## SM 16:1;O2/16:0

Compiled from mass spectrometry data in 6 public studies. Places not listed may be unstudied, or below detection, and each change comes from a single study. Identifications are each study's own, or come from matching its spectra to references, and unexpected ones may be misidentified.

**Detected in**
- blood plasma (Homo sapiens) — 3 studies
- blood serum (Homo sapiens) — 1 study
- blood serum (Mus musculus) — 1 study
- skin (Mus musculus) — 1 study